**Central carbon and energy metabolites in Escherichia coli K-12 MG1655 CRISPRi control cells**

Cell pellets of a CRISPR interference (CRISPRi) control strain of Escherichia coli K-12 MG1655 were grown with shaking in LB to late logarithmic phase, freeze-dried and extracted for polar metabolites. A targeted ion-pairing LC-MS/MS panel covered central carbon and energy metabolism, including nucleotides, cofactors, organic acids and intermediates of the methylerythritol phosphate (MEP) pathway that bacteria use to make isoprenoids.

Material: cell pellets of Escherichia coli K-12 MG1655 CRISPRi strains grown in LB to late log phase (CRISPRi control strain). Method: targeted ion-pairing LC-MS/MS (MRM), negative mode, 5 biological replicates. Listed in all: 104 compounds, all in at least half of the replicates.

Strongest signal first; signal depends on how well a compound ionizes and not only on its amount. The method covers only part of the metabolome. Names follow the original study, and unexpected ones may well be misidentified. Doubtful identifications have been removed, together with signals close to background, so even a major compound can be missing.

* UDP-glucose
* Succinic acid
* Glutathione disulfide
* Glutathione
* Glutamic acid
* Malic acid
* Aspartic acid
* Pantothenic acid
* ADP-ribose
* NAD+
* Phenylalanine
* Citric acid
* UDP-N-acetylglucosamine
* 3-Phosphoglyceric acid
* Guanosine
* Glucose 1-phosphate
* UTP
* ATP
* ADP
* Acetyl-CoA
* Coenzyme A
* UDP
* Uridine
* dTDP
* dTMP
* UMP
* Tryptophan
* Fructose 1,6-bisphosphate
* CTP
* dTTP
* Phosphoenolpyruvic acid
* Tyrosine
* 1-Deoxyxylulose 5-phosphate
* Aconitic acid
* 2-C-Methyl-D-erythritol 2,4-cyclodiphosphate
* AMP
* GDP
* Nicotinamide
* CMP
* 2-Oxoglutaric acid
* 2-Phosphoglyceric acid
* S-Adenosylhomocysteine
* GTP
* Methionine
* Sedoheptulose 7-phosphate
* Glucosamine 6-phosphate
* Gluconic acid
* Glycerol 3-phosphate
* Succinyl-CoA
* Threonine
* ADP-glucose
* ADP-ribose 2'-phosphate
* Ribonic acid
* Adenylosuccinic acid
* Chorismic acid
* Adenosine 2',3'-cyclic phosphate
* dADP
* dATP
* Cytidine
* dAMP
* FAD
* Glucosamine 1-phosphate
* Sedoheptulose 1,7-bisphosphate
* Oxaloacetic acid
* Ribose phosphate
* FMN
* Xanthosine 5'-monophosphate
* GMP
* NADPH
* Fumaric acid
* Isocitric acid
* 3-Dehydroshikimic acid
* Phosphoglycolic acid
* Erythrose 4-phosphate
* Dihydroxyacetone phosphate
* Dimethylallyl pyrophosphate
* Hydroxypyruvic acid
* 2-C-Methylerythritol 4-phosphate
* Acetoacetyl-CoA
* NADH
* Malonyl-CoA
* dGMP
* Uric acid
* Deoxyguanosine
* Carbamoylaspartic acid
* 3-Ureidopropionic acid
* Glycolic acid
* Farnesyl pyrophosphate
* Isopentenyl pyrophosphate
* IMP
* 6-Phosphogluconic acid
* Dihydroorotic acid
* 4-(Cytidine 5'-diphospho)-2-C-methylerythritol
* Serine
* Glucuronic acid
* Galacturonic acid
* 2-Formamido-N1-(5-phosphoribosyl)acetamidine
* Orotidylic acid
* 4-CDP-2-C-methyl-D-erythritol 2-phosphate
* Geranyl diphosphate
* Alanine
* Glyoxylic acid
* Glycineamideribotide
* Glyceraldehyde 3-phosphate

UDP-glucose, succinate, reduced and oxidized glutathione and glutamate have the largest signals, followed by malate, aspartate, pantothenate, ADP-ribose and NAD+. Several MEP pathway intermediates are measured, including 1-deoxyxylulose 5-phosphate and methylerythritol cyclodiphosphate.